PG 16:0_18:3

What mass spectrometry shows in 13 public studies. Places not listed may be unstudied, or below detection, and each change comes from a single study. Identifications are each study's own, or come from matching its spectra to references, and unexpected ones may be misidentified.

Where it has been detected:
root (Arabidopsis thaliana) — 2 studies
leaf (Camellia sinensis) — 2 studies
shoot (Arabidopsis thaliana) — 1 study
root (Brassica rapa) — 1 study
seed (Camellia weiningensis) — 1 study
cultured cells (Candida albicans) — 1 study
flower bud (Malus domestica) — 1 study
leaf (Nicotiana tabacum) — 1 study
seedling (Oryza sativa) — 1 study
berry (Vitis vinifera) — 1 study
leaf (Zea mays) — 1 study
cultured cells (microbial community) — 1 study

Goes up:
tunicamycin (100 ng/ml) vs DMSO, wild type — roots of 14-day-old Arabidopsis thaliana seedlings grown in vitro — 2.1× (n=6)
tunicamycin (100 ng/ml) vs DMSO, IRE1A-complemented double mutant — roots of 14-day-old Arabidopsis thaliana seedlings grown in vitro — 2× (n=6)
100 ng/ml tunicamycin vs 0.01% DMSO mock, wild type — shoots of 14-day-old Arabidopsis thaliana seedlings grown in vitro — 1.7× (n=6)